## Metabolites of Streptomyces virginiae KH13 mycelium grown alone on agar (positive-ion mode)

Streptomyces strain KH13, identified as Streptomyces virginiae, is a soil actinomycete with activity against fungal plant pathogens. Its mycelium was grown alone on agar plates for six days at 28 °C, scraped, freeze-dried and extracted in aqueous methanol. Small molecules were measured by a widely targeted LC-MS/MS panel in positive-ion mode.

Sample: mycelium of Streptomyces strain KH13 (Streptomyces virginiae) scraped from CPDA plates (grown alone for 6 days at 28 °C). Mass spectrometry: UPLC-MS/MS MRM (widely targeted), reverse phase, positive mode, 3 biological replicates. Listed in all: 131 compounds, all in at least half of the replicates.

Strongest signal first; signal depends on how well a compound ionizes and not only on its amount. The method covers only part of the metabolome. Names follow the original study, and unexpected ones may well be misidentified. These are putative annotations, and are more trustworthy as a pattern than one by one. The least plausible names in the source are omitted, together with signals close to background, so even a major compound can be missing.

| rank | metabolite |
| --- | --- |
| 1 | LPE 15:0 (tentative) |
| 2 | Isoleucine (tentative) |
| 3 | 5'-Methylthioadenosine |
| 4 | Glutamic acid |
| 5 | Adenosine (tentative) |
| 6 | Tyrosine (tentative) |
| 7 | Proline (tentative) |
| 8 | Histidine (tentative) |
| 9 | Choline |
| 10 | Ile-Asp |
| 11 | Citrulline |
| 12 | Leucine |
| 13 | 5-Aminolevulinic acid |
| 14 | Guanosine (tentative) |
| 15 | Arginine |
| 16 | N-Acetylalanine |
| 17 | AMP |
| 18 | Guanine (tentative) |
| 19 | Hercynine |
| 20 | N-Acetylleucine |
| 21 | N-Acetyllysine |
| 22 | GABA |
| 23 | Cyclo(Phe-Pro) (tentative) |
| 24 | Tryptophan |
| 25 | Cyclo(Leu-Pro) (tentative) |
| 26 | S-Adenosylmethionine |
| 27 | Cyclo(Ala-Pro) |
| 28 | LL-2,6-Diaminopimelic acid |
| 29 | Ala-Glu |
| 30 | Methionine |
| 31 | Asp-Phe |
| 32 | NAD+ |
| 33 | N-Acetylphenylalanine |
| 34 | Inosine |
| 35 | Lumichrome |
| 36 | LPE 16:0 (tentative) |
| 37 | Betaine (tentative) |
| 38 | Cytidine (tentative) |
| 39 | Adenine |
| 40 | Nicotinamide |
| 41 | Homoserine |
| 42 | Ile-Leu |
| 43 | Pro-Leu |
| 44 | Histidinol |
| 45 | N-Acetylcadaverine |
| 46 | Gly-Pro |
| 47 | Pro-Gly |
| 48 | Deoxyadenosine (tentative) |
| 49 | Lys-Asp |
| 50 | Threonine |
| 51 | LPE 17:0 |
| 52 | Cytosine |
| 53 | Cyclo(Pro-Val) |
| 54 | Leu-Ala |
| 55 | Phenylalanine |
| 56 | Hypoxanthine |
| 57 | Gly-Phe |
| 58 | cyclo(Phe-Ile) |
| 59 | Thymine |
| 60 | IMP |
| 61 | Asn-Ile |
| 62 | Succinyladenosine |
| 63 | Cyclo(Gly-Phe) |
| 64 | Kynurenine |
| 65 | Deoxycytidine (tentative) |
| 66 | O-Acetylhomoserine |
| 67 | Pantothenic acid |
| 68 | Ala-Lys |
| 69 | Glu-Met (tentative) |
| 70 | Putrescine |
| 71 | Riboflavin |
| 72 | Leu-Met |
| 73 | Thiamine monophosphate |
| 74 | NMN |
| 75 | Leu-Pro |
| 76 | Cystine |
| 77 | His-Leu |
| 78 | Ala-His |
| 79 | Asp-Trp |
| 80 | dAMP |
| 81 | Ornithine |
| 82 | Lys-Ala |
| 83 | GMP |
| 84 | Ala-Pro |
| 85 | Gln-Gly |
| 86 | Glu-Tyr |
| 87 | N-Acetylmuramic acid |
| 88 | Val-Leu |
| 89 | N-Acetylarginine |
| 90 | Methionine sulfoxide |
| 91 | Asn-Leu |
| 92 | Val-Pro |
| 93 | N6-Carbamoylthreonyladenosine |
| 94 | Glu-Arg |
| 95 | Nicotinic acid |
| 96 | Glu-Trp (tentative) |
| 97 | Asparagine |
| 98 | 4-Aminobenzoic acid |
| 99 | CMP |
| 100 | Deoxyinosine |
| 101 | Ala-Phe |
| 102 | Arg-Asp |
| 103 | Benzoic acid |
| 104 | Cadaverine |
| 105 | Anthranilic acid |
| 106 | Ile-Asn |
| 107 | Ile-Lys |
| 108 | Phe-Ala |
| 109 | Cystathionine |
| 110 | Gly-Tyr (tentative) |
| 111 | Lys-Phe |
| 112 | Lys-Gly |
| 113 | Gly-Trp |
| 114 | Asn-Arg |
| 115 | Glu-Ser |
| 116 | Nicotinic acid ribonucleoside |
| 117 | Leu-Arg |
| 118 | Leu-Phe |
| 119 | Asp-Glu |
| 120 | Val-Phe |
| 121 | Tyr-Ala |
| 122 | N-Acetylgalactosamine |
| 123 | Pyridoxal |
| 124 | Met-Asn |
| 125 | Ala-Trp |
| 126 | N-Acetylputrescine |
| 127 | beta-Alanine |
| 128 | Ile-Phe |
| 129 | Gln-Trp |
| 130 | N-Acetylmethionine |
| 131 | Tyr-Leu |

Amino acids, nucleosides and 5'-methylthioadenosine dominate, and a lysophosphatidylethanolamine with an odd 15-carbon chain, consistent with the branched fatty acids of Streptomyces membranes, gives the strongest signal. Microbial metabolites such as LL-2,6-diaminopimelic acid, a peptidoglycan building block, and hercynine, a precursor of ergothioneine, are also detected, together with several cyclic dipeptides.